# Taurohyodeoxycholic acid

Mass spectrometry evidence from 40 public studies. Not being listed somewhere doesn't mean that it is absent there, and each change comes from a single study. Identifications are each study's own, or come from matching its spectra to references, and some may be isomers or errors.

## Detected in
- blood serum (Mus musculus) | 13 studies
- feces (Mus musculus) | 6 studies
- cecal contents (Mus musculus) | 5 studies
- liver (Mus musculus) | 5 studies
- feces (Homo sapiens) | 3 studies
- feces (Felis catus) | 1 study
- umbilical cord blood (Homo sapiens) | 1 study
- meconium (Homo sapiens) | 1 study
- blood serum (Homo sapiens) | 1 study
- blood plasma (Mus musculus) | 1 study
- placenta (Mus musculus) | 1 study
- quadriceps muscle (Mus musculus) | 1 study
- feces (Rattus norvegicus) | 1 study
- liver (Rattus norvegicus) | 1 study
- ileal contents (Rattus norvegicus) | 1 study
- cecal content (Rattus norvegicus) | 1 study
- blood serum (Rattus norvegicus) | 1 study
- blood plasma (Rattus norvegicus) | 1 study
- blood serum (Sus scrofa) | 1 study
- jejunal contents (Sus scrofa) | 1 study
- jejunal contents (Sus scrofa with Limosilactobacillus reuteri) | 1 study
- jejunal contents (Sus scrofa with Limosilactobacillus vaginalis) | 1 study
- feces (Sus scrofa) | 1 study

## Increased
- nano-functionalized LGG (PDMF@LGG) vs saline, on high-choline diet [serum of male ApoE-/- mice fed a high-choline diet]: 2.9-fold (n=3)
- calorie restriction (fasted overnight) vs ad libitum feeding (not fasted) [blood serum of 87-week-old female C57BL/6J mice]: 3.4-fold (n=8)
- LPS+OVA airway inflammation vs PBS control, females [caecal contents of juvenile BALB/c mice]: 5.7-fold (n=5)
- oncolytic VSVΔ51 injection vs PBS [feces of female mice]: 5-fold (n=4)
- NAFLD-inducing high-fat diet vs normal diet [feces of mice]: 2.7-fold (n=6)
- oral L. vaginalis strain 244 vs PEDV infection alone [jejunal contents of neonatal piglets]: quantified only in L. vaginalis 244 (n=3)
- phytosterols (500 mg/kg/day, 13 weeks) vs vehicle, both on a high-fat diet [liver of male Sprague-Dawley rats with high-fat diet-induced hyperlipidemia]: 29-fold (n=6)

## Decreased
- spontaneously hypertensive rats vs Wistar-Kyoto rats [blood plasma of 40-week-old rats]: 8.3-fold (n=6)
- cholestatic jaundice vs impaired hepatic function [feces of human infants]: 2.2-fold (n=25)
- high-fat diet vs standard diet, NQO1 transgenic [liver of adult male C57BL/6J mice]: 11-fold (n=5)